Metabolites detected in control-sgRNA NCI-H2452 human pleural mesothelioma cells

NCI-H2452 is a human pleural mesothelioma cell line. Here it carries a non-targeting control guide RNA, which makes it the reference for CRISPR knockout of NF2, the gene for the tumour suppressor merlin. Washed cells were snap-frozen, extracted in cold acetonitrile–methanol–water and profiled by untargeted HILIC LC-MS/MS.

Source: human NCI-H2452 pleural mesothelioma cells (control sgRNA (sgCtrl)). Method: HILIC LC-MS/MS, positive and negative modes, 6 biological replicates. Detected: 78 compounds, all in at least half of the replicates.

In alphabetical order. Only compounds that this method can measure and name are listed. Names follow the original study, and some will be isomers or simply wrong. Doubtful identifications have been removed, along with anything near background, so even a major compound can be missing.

• 2-Aminoadipic acid
• 2-Hydroxy-3-methylbutyric acid
• 2-Methylguanosine
• 2-Oxobutanoic acid
• 3-Hydroxy-3-methylglutaric acid
• 3-Methyl-2-oxovaleric acid
• 5'-Methylthioadenosine
• Adenine
• Adenosine
• ADMA
• Arachidonic acid
• Arginine
• Betaine
• CAR 16:0
• CAR 18:1
• CAR 2:0
• Carnitine
• Cer 18:1;O2/16:0
• Cer 18:1;O2/24:1
• Choline
• Citric acid
• Creatine
• Creatinine
• Cytidine
• Dihydroorotic acid
• FA 20:3
• GABA
• GlcCer 18:1;O2/16:0
• Glycerophosphocholine
• Guanine
• Guanosine
• Hypoxanthine
• Isoleucine
• Leucine
• LPA 16:0
• LPA 18:1
• LPC 20:3
• LPE 20:3
• Malic acid
• myo-Inositol
• Myristic acid
• N-Acetylaspartic acid
• N-Acetylglucosamine 6-phosphate
• N-Acetylglutamic acid
• N-Acetylserine
• Nicotinamide
• Oleic acid
• Pantothenic acid
• PC 14:0_18:1
• PC 16:0_16:0
• PC 16:0_22:4
• PC 16:0_22:5
• PC 16:1_16:1
• PC 18:0_18:2
• PC 20:4/P-16:0
• PC 20:4/P-18:0
• PE 16:0_18:2
• PE P-16:0/22:6
• PE P-16:0_20:4
• PE P-18:0_22:6
• PG 18:1_18:1
• Phenylalanine
• PI 16:0_18:2
• Proline
• PS 18:0_18:1
• Pyroglutamic acid
• Pyruvic acid
• SM 18:1;O2/14:0
• SM 18:1;O2/16:0
• SM 18:1;O2/18:1
• SM 18:1;O2/20:0
• Sphinganine
• Sphingosine
• Succinic acid
• Thiamine
• Uracil
• Uridine
• Valine

The detected set covers several classes: amino acids, carnitine and acylcarnitines, nucleosides and nucleobases, TCA-cycle acids, and membrane lipids including phosphatidylcholines, plasmalogen ethanolamine lipids, sphingomyelins and ceramides. Dihydroorotic acid, an intermediate of de novo pyrimidine synthesis, is among them. The list is not ordered by amount.